Title: Small-molecule content of whole human breast milk from lactating women in Zambia (rows 1–262 of 525)

Whole breast milk was collected repeatedly over up to two years after birth from women taking part in the Zambia Exclusive Breastfeeding Study. The study ran before antiretroviral therapy was routine, and it included women with and without HIV. Most of the women with HIV received only single-dose nevirapine to prevent transmission to the infant. The milk was extracted with methanol and profiled by untargeted liquid chromatography–tandem mass spectrometry, and samples from all women and time points are combined here.

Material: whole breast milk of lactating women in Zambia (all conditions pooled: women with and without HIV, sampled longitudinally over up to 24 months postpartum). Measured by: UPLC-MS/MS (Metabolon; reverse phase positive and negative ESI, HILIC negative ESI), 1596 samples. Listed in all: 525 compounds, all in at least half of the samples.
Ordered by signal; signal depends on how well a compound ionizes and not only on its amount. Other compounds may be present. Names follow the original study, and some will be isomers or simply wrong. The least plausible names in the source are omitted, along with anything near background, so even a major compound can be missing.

Lactose; Oleic acid or Vaccenic acid; Linoleic acid; Lauric acid; Palmitic acid; Glutamic acid; Myristic acid; Glycerophosphocholine; MG 16:0: found in 1567 of 1596; Choline; Stearic acid; myo-Inositol: found in 1593 of 1596; Palmitoleic acid.
Capric acid; Phosphocholine: found in 1594 of 1596; Glutamine; FA 18:3; MG 14:0: found in 1570 of 1596; CAR 2:0: found in 1594 of 1596; Citric acid; Creatine; Alanine; Creatinine: found in 1594 of 1596; Carnitine; Arachidonic acid; 2'-Fucosyllactose: found in 1431 of 1596.
Proline; 3-Fucosyllactose: found in 1537 of 1596; MG 18:1: found in 1565 of 1596; Threonic acid: found in 1595 of 1596; MG 18:2: found in 1575 of 1596; Caprylic acid; Histidine: found in 1593 of 1596; FA 20:3; Glucose: found in 1595 of 1596; Phenylalanine; Threonine; Leucine; PC 18:0_18:2 (tentative).
SM 18:1;O2/22:0 (tentative); Arginine: found in 1595 of 1596; DG 18:2_18:2 (tentative): found in 1595 of 1596; SM 18:1;O2/24:0; SM 18:1;O2/24:1 or SM 18:2;O2/24:0 (tentative); PE 18:0_18:2 (tentative); Succinic acid; Isoleucine; Lactic acid; Glyceric acid: found in 1595 of 1596; FA 20:2; Valine; Aspartic acid: found in 1557 of 1596.
Betaine: found in 1581 of 1596; DG 18:1_18:2: found in 1595 of 1596; Lysine: found in 1595 of 1596; 2-Oxoglutaric acid; Glycerophosphoethanolamine; DG 16:0_18:2 (tentative): found in 1593 of 1596; CAR 4:0; Hippuric acid; Citrulline; FA 20:1; trans-4-Hydroxyproline: found in 1583 of 1596; SM 38:1;O2 (tentative); Caproic acid: found in 1580 of 1596.
Pyroglutamic acid; Phosphate; Glycerol: found in 1592 of 1596; FA 17:1; PC 16:0_18:2; Methionine; PC 16:0_16:0; PC 16:0_18:1; SM 18:1;O2/18:0; FA 16:2: found in 1594 of 1596; SM 34:1;O2; EPA: found in 1591 of 1596; 2-Aminobutyric acid: found in 1595 of 1596.
Docosahexaenoic acid: found in 1595 of 1596; DG 14:0_18:2 (tentative): found in 1587 of 1596; alpha-Tocopherol; 3'-Sialyllactose; Glycine: found in 1593 of 1596; Cholesterol; Tyrosine; 2-Piperidone: found in 1590 of 1596; FA 12:1: found in 1594 of 1596; FA 22:5: found in 1591 of 1596; FA 14:2 (tentative): found in 1595 of 1596; PS 18:0_18:2: found in 1595 of 1596; Pantothenic acid.
Aconitic acid; FA 22:4: found in 1550 of 1596; Urea; Heptadecanoic acid; MG 16:1 (tentative): found in 1502 of 1596; Cytidine: found in 1591 of 1596; Lactodifucotetraose: found in 1166 of 1596; PE 18:0_18:1; Lactulose: found in 1594 of 1596; Pentadecanoic acid: found in 1564 of 1596; 13-HODE or 9-HODE; Malic acid; 6'-Sialyllactose.
Guanine: found in 1592 of 1596; DG 18:2_22:6 (tentative): found in 1574 of 1596; CMP: found in 1520 of 1596; Lyxonic acid; Deoxycarnitine: found in 1591 of 1596; Cystine: found in 1589 of 1596; Erythronic acid (tentative); DG 18:2_18:3 (tentative): found in 1572 of 1596; PE 18:1_18:2 (tentative); PE P-16:0/18:2 (tentative); 7-Methylguanine; SM 42:3;O2 (tentative); Arachidic acid.
PC 16:0_18:0; PC 18:1_18:2 (tentative); Ornithine: found in 1594 of 1596; CAR 3:0: found in 1582 of 1596; p-Cresol sulfate: found in 1592 of 1596; PE P-16:0/20:4 (tentative); Pipecolic acid: found in 1593 of 1596; SM 18:1;O2/23:0 (tentative): found in 1595 of 1596; 2-Hydroxyglutaric acid: found in 1576 of 1596; Nicotinamide: found in 1595 of 1596; Mannitol or Sorbitol: found in 1595 of 1596; PC 18:0_18:1; Asparagine: found in 1594 of 1596.
Uridine; Gluconic acid; DG 16:0_22:6 (tentative): found in 1564 of 1596; 2-O-Methylascorbic acid; 1,5-Anhydroglucitol: found in 1595 of 1596; Taurine: found in 1595 of 1596; Ascorbic acid: found in 1290 of 1596; DG 18:1_20:4 (tentative): found in 1577 of 1596; DG 16:0_18:3 (tentative): found in 1569 of 1596; DG 18:2_20:4 (tentative): found in 1550 of 1596; Glucuronic acid; Arabonic acid or Xylonic acid; PE 16:0_18:1.
SM 18:1;O2/22:1 or SM 18:2;O2/22:0 or SM 16:1;O2/24:1 (tentative); LPE 18:0: found in 1595 of 1596; DG 34:3 (tentative): found in 1575 of 1596; Stearidonic acid: found in 1565 of 1596; PC 14:0_16:0; PE P-18:0/18:2 (tentative); Glycerol 3-phosphate: found in 1578 of 1596; Butyric acid or Isobutyric acid: found in 1565 of 1596; FA 19:1: found in 1587 of 1596; Isocitric acid: found in 1581 of 1596; PE 18:0_20:4; DG 16:0_18:1 (tentative): found in 1557 of 1596; SM 18:1;O2/14:0 or SM 16:1;O2/16:0 (tentative).
Lacto-N-fucopentaose I: found in 1191 of 1596; 3-Hydroxymyristic acid: found in 1595 of 1596; PE P-16:0/18:1 (tentative); 3-Hydroxydodecanoic acid; 16-Hydroxyhexadecanoic acid: found in 1594 of 1596; MG 15:0: found in 1487 of 1596; Undecanoic acid: found in 1595 of 1596; N-Acetylneuraminic acid; LPE 18:2 (tentative): found in 1595 of 1596; PE 16:0_18:2; Orotic acid: found in 1595 of 1596; PS 18:0_18:1: found in 1568 of 1596; 1-Methyladenosine.
Adenosine: found in 1587 of 1596; Gulonic acid (tentative): found in 1590 of 1596; Trimethylamine N-oxide: found in 1594 of 1596; N-Acetylglucosamine or N-Acetylgalactosamine: found in 1549 of 1596; gamma-Tocopherol or beta-Tocopherol: found in 1595 of 1596; Pyridoxal: found in 1502 of 1596; Glycerophosphoinositol (tentative); Galactonic acid: found in 1594 of 1596; Tryptophan: found in 1590 of 1596; DG 16:0_20:4 (tentative): found in 1564 of 1596; CMP-N-acetylneuraminic acid: found in 1493 of 1596; 1-Methylguanosine: found in 1564 of 1596; 5-Aminovaleric acid betaine: found in 1586 of 1596.
MG 18:3: found in 1444 of 1596; PE P-18:0/20:4 (tentative); S-Methylcysteine: found in 1574 of 1596; Hypaphorine: found in 1572 of 1596; Fructose: found in 1587 of 1596; Dimethylglycine: found in 1485 of 1596; Ribonic acid; S-Methylcysteine sulfoxide: found in 1527 of 1596; DG 18:1_18:1 (tentative): found in 1520 of 1596; Stachydrine: found in 1542 of 1596; PC 18:0_20:4; cis-Urocanic acid: found in 1563 of 1596; Mannonic acid (tentative).
FA 22:1; DG 18:0_18:2 (tentative): found in 1482 of 1596; SM 18:0;O2/22:0 (tentative): found in 1592 of 1596; Acisoga: found in 1592 of 1596; DG 16:1_18:2 (tentative): found in 1500 of 1596; Arabitol or Xylitol; FA 22:2: found in 1594 of 1596; Phenol sulfate; Sedoheptulose: found in 1582 of 1596; N,N-Dimethyl-Pro-Pro: found in 1486 of 1596; SM 18:0;O2/16:0 (tentative); SM 36:0;O2 (tentative): found in 1595 of 1596; 5'-Methylthioadenosine: found in 1566 of 1596.
CAR 5:0: found in 1574 of 1596; MG 22:6: found in 1511 of 1596; Urocanic acid: found in 1572 of 1596; FA 10:1 (tentative): found in 1574 of 1596; Dehydroascorbic acid: found in 1583 of 1596; 3-Hydroxydecanoic acid: found in 1577 of 1596; DG 30:1 (tentative): found in 1514 of 1596; 2-Hydroxy-3-methylbutyric acid: found in 1595 of 1596; SM 38:0;O2 (tentative): found in 1581 of 1596; PE 18:0_20:3 (tentative): found in 1591 of 1596; SM 39:1;O2 (tentative): found in 1593 of 1596; DG 14:0_18:1 or DG 16:0_16:1 (tentative): found in 1503 of 1596; Spermidine.
Uric acid: found in 1592 of 1596; 3-Hydroxy-3-methylglutaric acid: found in 1571 of 1596; beta-Alanine: found in 1589 of 1596; DG 18:0_22:6 (tentative): found in 1492 of 1596; 3-Methylhistidine: found in 1480 of 1596; PE P-18:0/18:1: found in 1590 of 1596; MG 20:3: found in 1488 of 1596; Nonanoic acid: found in 1552 of 1596; PC 18:2_18:2: found in 1592 of 1596; LPC 18:0: found in 1594 of 1596; DG 16:0_20:3 (tentative): found in 1145 of 1596; Kynurenine: found in 1584 of 1596; Fumaric acid: found in 1589 of 1596.
Carotene diol: found in 1573 of 1596; CAR 6:0: found in 1587 of 1596; LPE P-16:0 (tentative): found in 1595 of 1596; Lacto-N-fucopentaose V: found in 1322 of 1596; ADMA or SDMA: found in 1583 of 1596; PC 16:0_16:1 (tentative): found in 1592 of 1596; PC 16:0_20:4; Oxalic acid; N5-Acetylornithine: found in 1511 of 1596; 2-Hydroxybutyric acid or 2-Hydroxyisobutyric acid: found in 1590 of 1596; FA 16:3: found in 1399 of 1596; MG 17:0: found in 1425 of 1596; N-Acetylserine: found in 1594 of 1596.
Ribitol; Serine: found in 1587 of 1596; PE P-16:0/22:6 (tentative): found in 1590 of 1596; PE 18:0_22:6 (tentative): found in 1571 of 1596; Nonadecanoic acid; N-Acetylisoputreanine: found in 1590 of 1596; LPE 18:1: found in 1556 of 1596; Phosphoethanolamine: found in 1578 of 1596; MG 20:4: found in 1414 of 1596; SM 38:2;O2 (tentative): found in 1594 of 1596; Mannose: found in 1517 of 1596; PE 18:1_20:4 (tentative): found in 1587 of 1596; LPC 16:0: found in 1594 of 1596.
Caffeine: found in 1017 of 1596; Trigonelline: found in 1564 of 1596.

Lactose gives the strongest signal. Long-chain free fatty acids follow closely, along with the medium-chain lauric and capric acids, which the mammary gland makes itself. The fucosylated oligosaccharides 2'- and 3-fucosyllactose, and the free amino acids glutamate and glutamine, are also prominent, as expected for human milk. Some free fatty acids and monoacylglycerols may have been released by lipolysis during collection or frozen storage. The roughly 1,600 samples are repeated collections from 326 women, not independent individuals.